## Small molecules detected in cultured Ditylum diatom cells by GC-MS

Ditylum is a genus of large centric marine diatoms. Mid-exponential cultures were centrifuged, and the cell pellets were freeze-dried, extracted in methanol and profiled by GC-MS of trimethylsilyl derivatives. The profile served to describe what compounds this alga could offer to nearby bacteria and archaea.

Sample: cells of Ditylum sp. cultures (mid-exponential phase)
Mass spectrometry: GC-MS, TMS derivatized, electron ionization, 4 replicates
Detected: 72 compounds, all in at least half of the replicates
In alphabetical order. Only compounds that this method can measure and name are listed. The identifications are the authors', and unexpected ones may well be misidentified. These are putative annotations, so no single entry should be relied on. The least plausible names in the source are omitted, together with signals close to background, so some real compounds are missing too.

2-Keto-gluconic acid
Adenosine
Alanine
Arabinose
Arabitol
Arachidic acid
Aspartic acid
beta-Alanine
Capric acid
Cholesterol
Digalactosylglycerol
Erythronic acid
Ethanolamine
FA 16:1
Fructose
Fructose 6-phosphate
Fucose
Fucosterol
Fumaric acid
GABA
Galactonic acid
Galactose
Galactosylglycerol
Gentiobiose
Gluconic acid
Gluconolactone
Glucose
Glucose 6-phosphate
Glutamic acid
Glutaric acid
Glyceric acid
Glycerol 2-phosphate
Glycerol 3-phosphate
Glycine
Glycolic acid
Heptadecanoic acid
Heptanoic acid
Inositol
Isoleucine
Lactic acid
Leucine
Linoleic acid
Malic acid
Maltose
Mannose
MG 16:0
Myristic acid
Nicotinamide
Nicotinic acid
Nonanoic acid
Palmitic acid
Pentadecanoic acid
Phenylalanine
Phosphate
Phytol
Pipecolic acid
Proline
Ribonic acid
Ribose
Serine
Shikimic acid
Stearic acid
Succinic acid
Threonic acid
Threonine
Tocopherol
Trehalose
Tyrosine
Urea
Valine
Xylitol
Xylose

This profile covers a wide slice of central metabolism, including glucose 6-phosphate, fructose 6-phosphate and glycerol 3-phosphate, many free amino acids, and sugars such as glucose, maltose and trehalose. Lipophilic compounds include fucosterol, phytol and tocopherol. Identifications are putative library matches.